TG 14:0_38:4

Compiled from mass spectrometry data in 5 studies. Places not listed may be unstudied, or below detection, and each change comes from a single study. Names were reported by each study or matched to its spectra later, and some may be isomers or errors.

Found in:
• blood serum (Homo sapiens) | 1 study
• blood plasma (Homo sapiens) | 1 study
• breast cancer cell lines (Homo sapiens) | 1 study
• EO771 cells (Mus musculus) | 1 study
• blubber (Tursiops truncatus) | 1 study

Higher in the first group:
• EDTA blood plasma of adults | 6 months after COVID-19 hospitalization vs healthy controls | 1.6× (n=28)
• EDTA blood plasma of adults | 6-month convalescence vs acute COVID-19 | 1.9× (n=117)
• mouse EO771 breast cancer cells | palmitoleic acid (5 µM, 2 days) vs DMSO | 1.9× (n=3)